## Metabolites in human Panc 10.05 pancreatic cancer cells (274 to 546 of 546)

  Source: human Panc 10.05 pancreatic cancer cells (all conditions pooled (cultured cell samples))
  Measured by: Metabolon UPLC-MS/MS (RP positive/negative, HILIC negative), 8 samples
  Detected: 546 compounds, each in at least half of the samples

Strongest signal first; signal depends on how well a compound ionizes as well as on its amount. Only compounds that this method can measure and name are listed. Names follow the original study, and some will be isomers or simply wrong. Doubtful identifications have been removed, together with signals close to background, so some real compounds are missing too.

LPE 18:1; HexCer 18:1;O2/18:0; epsilon-(gamma-Glutamyl)lysine; Glyceric acid; Phosphocreatine; CAR 8:0; S-Adenosylhomocysteine; HexCer 18:1;O2/23:1 or HexCer 17:1;O2/24:1 (tentative); 4-Hydroxyphenyllactic acid; N-Acetylmethionine; 3-Hydroxyisovalerylcarnitine; NMN; HexCer 18:1;O2/24:1;OH (tentative); MG 16:1 (tentative); Cer 18:2;O2/18:0 (tentative); Galactose 6-phosphate; Oleoyl ethanolamide; Glycerol; Cytidine; Pseudouridine; Cysteine-glutathione disulfide; 3-Phosphoglyceric acid; Palmitoylethanolamide; Stearoyl ethanolamide; LacCer 18:1;O2/20:0 (tentative); LPI 18:0; Galactonic acid; N-Acetylglucosamine or N-Acetylgalactosamine; CDP-ethanolamine.
Cer 35:1;O2 (tentative); Arachidonic acid; Methylsuccinic acid; Methionine sulfone; Methylmalonic acid; DG 18:1_20:4 (tentative); Arabonic acid or Xylonic acid; DG 18:0_20:4 (tentative); LPS 18:0 (tentative); N-Acetylisoputreanine; Biotin; Inositol 1-phosphate; Erythritol; CAR 14:1 (tentative); N-Formylmethionine; ADP; Gly-Leu; Pyridoxamine 5'-phosphate; UDP-glucuronic acid; gamma-Glu-Thr; LPE P-18:1 (tentative); Mannose 6-phosphate; 1-Methyl-4-imidazoleacetic acid; Malonic acid; SM 32:2;O2 (tentative); Nonadecanoic acid; S-Methylcysteine; Uric acid; gamma-Glu-Leu.
3-Methylcytidine; Coenzyme A; SPB 16:1;O2 (tentative); Arabitol or Xylitol; Imidazoleacetic acid; UDP-galactose; 4-Pyridoxic acid; FA 22:5; UTP; gamma-Glu-Ile (tentative); DG 16:0_18:1 (tentative); Docosahexaenoic acid; N6-Acetyllysine; Succinylcarnitine; N-palmitoyl-deoxysphinganine; Pantetheine 4'-phosphate; Pyridoxine; 2'-O-Methylcytidine; 2,3-Dihydroxybutyric acid; FA 20:3; gamma-Glu-Val; CAR 17:0 (tentative); LPE 16:0; 2,4-Dihydroxybutanoic acid; SM 43:1;O2 (tentative); 6-Phosphogluconic acid; Xanthosine; Ribitol; gamma-Glu-Ser.
CAR 18:2 (tentative); gamma-Glutamyl-2-aminobutyric acid; FA 22:2; IMP; N-Acetylglucosamine 1-phosphate; MG 20:4; LPG 18:1 (tentative); Imidazolelactic acid; N2,N2-Dimethylguanosine; 3-Hydroxyadipic acid; CAR 20:4; Glucuronic acid; N-Acetylasparagine; Acetylglycine; 1-Pyrroline-5-carboxylic acid; Hydroxytrimethyllysine (tentative); SM 18:2;O2/23:1 (tentative); CAR 20:2 (tentative); N6-Methyladenosine; Tiglylcarnitine; CMP-N-acetylneuraminic acid; DG 18:1_18:2; Phosphoenolpyruvic acid; 3-Hydroxyisovaleric acid; 3-Methylglutaconic acid; 2-Hydroxybutyric acid or 2-Hydroxyisobutyric acid; 3-Dehydrosphinganine; LPC 16:0; CAR 6:0;OH.
MG 14:0; LacCer 18:1;O2/18:0 (tentative); LPI 18:1; CAR 18:1;OH; SM 40:3;O2 (tentative); Formiminoglutamic acid; N5-Acetylornithine; Ribose 1-phosphate; MG 18:2; Fructose 1,6-bisphosphate; CDP; Cholest-4-en-3-one; CAR 15:0 (tentative); Galactose 1-phosphate; LPC 18:1; LPE 20:4 (tentative); 2-Hydroxy-3-methylbutyric acid; 3-Aminoisobutyric acid; 3-Hydroxybutyric acid; N-Acetylarginine; Gluconic acid; 3-Hydroxydodecanoic acid; DG 16:0_22:6 (tentative); dTMP; Gly-Val; Indolelactic acid; LPC 24:0; Maltose; 5-Hydroxylysine.
CAR 12:0; N-Acetylmethionine sulfoxide; CAR 12:1; Heme; Dihydrouridine; DG 18:0_22:6 (tentative); Mead acid; 3-Methyl-2-oxovaleric acid; Cer 18:0;O3/16:0; Pantetheine; CAR 22:6 (tentative); Maltotriose; Phe-Gly; ADP-ribose; GDP; DG 16:0_20:4 (tentative); 4-Hydroxybutyric acid; 3-Hydroxyisobutyric acid; CAR 16:0;OH; LPE 18:0 (tentative); Deoxyinosine; N-Acetyltaurine; N-Formylkynurenine; CAR 22:5 (tentative); 1-Methylinosine; CAR 20:0 (tentative); Ribose; Galactosylhydroxylysine; LPI 16:0.
FA 18:3; Palmitoleoyl ethanolamide (tentative); CAR 10:0; Glutaric acid; 2-Aminoadipic acid; Oleoylcholine; GDP-fucose; Cytosine; gamma-Glu-Met; C-Glycosyltryptophan; dGMP; Retinol; Deoxyadenosine; Ophthalmic acid; Ketoleucine; Homocitrulline; Ribulose or Xylulose; LPI 20:4 (tentative); 2-Hydroxyadipic acid; Phenyllactic acid; Ile-Hyp (tentative); N-Acetylhistidine; LPG 16:0 (tentative); FAD; CAR 22:4 (tentative); 5-Methyluridine; MG 20:3; 5-Methyltetrahydrofolic acid; Sarcosine.
MG 17:1 (tentative); gamma-Glu-Phe; Thymine; SM 33:2;O2 (tentative); 3-Amino-2-piperidone; Sedoheptulose; Riboflavin; Quinolinic acid; Leu-Gly; CTP; MG 22:6; Deoxyguanosine; 5-Hydroxyindoleacetic acid; 2-Methylcitric acid or Homocitric acid; Dihydroxyacetone phosphate; LPS 18:1; Palmitoylcholine; CoA-glutathione (tentative); Dephospho-CoA; 3-Methylhistidine; 1-Methylnicotinamide; LPG 18:0; N6-Carbamoylthreonyladenosine; CAR 22:1 (tentative); CAR 10:0;OH; 2-Methylbutyrylglycine; dAMP; FA 22:3 (tentative); N-Glycolylneuraminic acid.
gamma-Glu-His; Cysteinesulfinic acid; 9-Hydroxystearic acid; Fructoselysine; Deoxyuridine; cAMP; LPC 16:0 (tentative); Kynurenic acid; 2-Methylguanosine; 2'-O-Methyluridine; EPA; NADHX (tentative); NADH; Ile-Gly; LPC 16:1 (tentative); N-Acetylvaline; Pyridoxal 5'-phosphate; PRPP; 2-Hydroxy-4-(methylthio)butanoic acid; 2-Hydroxynervonic acid (tentative); dCMP; Linoleoyl ethanolamide; N-Oleoyl taurine; Hydantoin-5-propionic acid; Leu-Hyp (tentative); N-Stearoyltaurine; Methylguanidine; LPE 18:2 (tentative); 3-(3-Amino-3-carboxypropyl)uridine (tentative).
Gly-Ile; dADP; 6-Oxopiperidine-2-carboxylic acid; CAR 3:0;DC; Succinyladenosine; N-Acetylphenylalanine; N1,N12-Diacetylspermine; Isovalerylglycine; 4-Hydroxynonenal glutathione; MG 20:3 (tentative); FMN; 3-Hydroxyoctanoic acid.